Polar metabolite changes in human Hep-G2 cells after phenanthrene-9,10-dione

Hep-G2 hepatoblastoma cells were treated for 2 h with phenanthrene-9,10-dione at a concentration that lowers viability by about 10%, or with DMSO vehicle. Phenanthrene-9,10-dione is an ortho-quinone found in diesel exhaust particles that undergoes redox cycling to generate reactive oxygen species and reacts with cellular thiols. Polar metabolites were measured by negative-mode HILIC LC-MS.

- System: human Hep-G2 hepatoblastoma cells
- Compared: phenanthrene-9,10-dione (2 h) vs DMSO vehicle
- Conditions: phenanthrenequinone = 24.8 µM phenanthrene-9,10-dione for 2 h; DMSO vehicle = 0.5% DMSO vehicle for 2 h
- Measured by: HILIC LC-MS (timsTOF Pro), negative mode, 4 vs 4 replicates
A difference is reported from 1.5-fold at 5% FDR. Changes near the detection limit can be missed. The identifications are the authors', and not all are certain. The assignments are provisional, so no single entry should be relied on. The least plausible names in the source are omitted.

Of 12 compounds tested, 1 was higher and 7 lower in “phenanthrenequinone” than in “DMSO vehicle”.

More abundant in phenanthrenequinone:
molecule	factor	same direction in
Tryptophan	2-fold	4/4

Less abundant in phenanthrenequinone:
compound	factor	same direction in
UDP-glucuronic acid	7.5-fold	4/4
UDP-glucose	4.7-fold	4/4
Glucose 1-phosphate	2.8-fold	4/4
UMP	2.3-fold	4/4
Glutathione disulfide	1.8-fold	4/4
gamma-Glu-Glu	1.8-fold	4/4
UDP-N-acetylglucosamine	1.7-fold	4/4

Nearly all changes are decreases, led by UDP-glucuronic acid and UDP-glucose, along with glucose 1-phosphate, UMP and glutathione disulfide; tryptophan rises.